PA 40:6

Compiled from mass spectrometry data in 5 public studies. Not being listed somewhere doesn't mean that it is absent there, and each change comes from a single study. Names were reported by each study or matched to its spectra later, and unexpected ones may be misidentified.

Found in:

blood plasma (Homo sapiens); 1 study
gastrocnemius muscle (Mus musculus); 1 study
heart (Mus musculus); 1 study
inner ear (Mus musculus); 1 study
brown adipose tissue (Mus musculus); 1 study